# Metabolites in roots of well-watered alfalfa (Medicago sativa) cultivar Ganon 3

Roots were harvested from month-old seedlings of the drought-sensitive alfalfa cultivar Ganon 3, grown in a soil–vermiculite mix kept at 70–80% relative water content in a growth chamber. Extracts were profiled by reverse-phase UPLC with high-resolution QTOF mass spectrometry in negative ion mode, and compounds were named by database matching.

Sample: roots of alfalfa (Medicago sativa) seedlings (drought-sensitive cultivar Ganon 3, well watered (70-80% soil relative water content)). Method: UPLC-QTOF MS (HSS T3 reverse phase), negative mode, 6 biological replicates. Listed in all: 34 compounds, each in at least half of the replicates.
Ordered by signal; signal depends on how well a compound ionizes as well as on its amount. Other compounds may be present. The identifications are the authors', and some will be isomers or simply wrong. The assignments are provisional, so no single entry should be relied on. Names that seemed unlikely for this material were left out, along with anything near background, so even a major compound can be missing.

name	detected_in
Formononetin	6/6
13-HODE	6/6
9,10-DiHOME	6/6
Azelaic acid	6/6
Malic acid	6/6
12,13-DiHOME	6/6
PE 16:0_18:1	6/6
Aconitic acid	6/6
LPE 18:2	6/6
Gluconic acid	6/6
LPA 16:0	6/6
Sinapic acid	6/6
1-O-Caffeoylglucose	6/6
LPG 16:0	6/6
LPC 18:2	6/6
Phenylalanine	6/6
LPE 18:3	6/6
LPC 18:0	6/6
LPE 18:0	6/6
Pantothenic acid	6/6
Formononetin 7-O-glucoside-6''-O-malonate	6/6
Apigenin	5/6
Isoliquiritigenin	6/6
22-Hydroxydocosanoic acid	6/6
12-OPDA	6/6
LPA 18:2	6/6
Soyasaponin Ba	6/6
3,9-Dihydroxypterocarpan	6/6
LPE 18:1	5/6
Rhamnose	6/6
LPE 16:0	6/6
6-Phosphogluconic acid	4/6
Jasmonic acid	5/6
Allantoic acid	3/6

Formononetin, an isoflavone that legumes convert into the pterocarpan phytoalexin medicarpin, dominates the list. Related pathway members are also detected: its malonylated glucoside, the chalcone isoliquiritigenin and 3,9-dihydroxypterocarpan. Oxidized linoleic acid products such as 13-HODE and the DiHOMEs, together with several lysophospholipids, make up much of the rest.